**Metabolite changes in cisplatin-treated A2780/DDP human ovarian cancer cells (positive-ion LC-MS)**

A2780/DDP is a cisplatin-resistant derivative of the A2780 human ovarian cancer cell line. These cells were exposed to 10 µM cisplatin for 24 h and compared with untreated cells. Cisplatin forms DNA crosslinks that trigger DNA-damage and stress responses.

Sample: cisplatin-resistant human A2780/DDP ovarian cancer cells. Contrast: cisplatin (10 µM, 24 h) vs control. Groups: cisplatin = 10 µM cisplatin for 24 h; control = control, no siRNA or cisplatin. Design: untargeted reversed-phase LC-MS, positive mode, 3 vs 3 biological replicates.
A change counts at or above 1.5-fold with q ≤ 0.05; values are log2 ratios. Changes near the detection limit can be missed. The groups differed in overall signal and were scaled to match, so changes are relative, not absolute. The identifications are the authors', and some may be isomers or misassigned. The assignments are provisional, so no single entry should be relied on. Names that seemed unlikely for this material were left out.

Of 116 compounds compared, 15 were higher and 27 lower in “cisplatin” than in “control”.

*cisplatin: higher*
Molecule,Log2 ratio,Same direction in
SM 18:1;O2/16:0,+4.6,3/3
Val-Tyr,+2.6,3/3
Ala-Glu,+2.2,3/3
Tyr-Val,+2.0,3/3
Pro-Tyr,+2.0,3/3
Glu-Tyr,+1.9,3/3
CAR 18:1,+1.6,3/3
S-Adenosylmethionine,+1.4,3/3
Pantetheine 4'-phosphate,+1.2,3/3
Phe-Glu,+1.1,3/3
Glutathione,+1.0,3/3
CAR 2:0,+0.9,3/3
N1-Acetylspermidine,+0.8,3/3
Ser-Phe,+0.8,3/3
NAD+,+0.7,3/3

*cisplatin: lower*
Compound,Log2 ratio,Same direction in
LPC 20:3,-3.2,3/3
LPC P-16:0,-2.8,3/3
LPC 22:5,-2.7,3/3
PC P-18:1_16:0,-2.4,3/3
PC 14:0_18:0,-2.4,3/3
Glucosamine,-2.2,3/3
"N2,N2-Dimethylguanosine",-2.2,3/3
Met-Glu,-2.0,3/3
Putrescine,-1.9,3/3
Tyr-Asp,-1.9,3/3
Ile-Asp,-1.9,3/3
Asp-Val,-1.8,3/3
Tyr-Lys,-1.7,3/3
LPC 18:1,-1.7,3/3
LPC 18:2,-1.6,3/3
Trp-Asp,-1.5,3/3
Glu-Leu,-1.5,3/3
LPC 20:4,-1.5,3/3
LPC 14:0,-1.4,3/3
LPE 18:1,-1.2,3/3
LPC 16:1,-1.2,3/3
LPE 16:0,-1.0,3/3
Dimethylarginine,-0.9,3/3
Lysine,-0.9,3/3
Glu-Phe,-0.8,3/3
Tyr-Glu,-0.7,3/3
N-Acetyllysine,-0.6,3/3

Lysophospholipids drop consistently with cisplatin, including LPC 20:3, LPC P-16:0, LPC 22:5, LPC 18:1 and LPE 18:1, and an ether-linked PC (PC P-18:1_16:0) and a saturated PC (PC 14:0_18:0) fall too. SM 18:1;O2/16:0 rises strongly, and S-adenosylmethionine and glutathione are moderately higher. Many dipeptides shift in both directions, but these untargeted dipeptide annotations are tentative.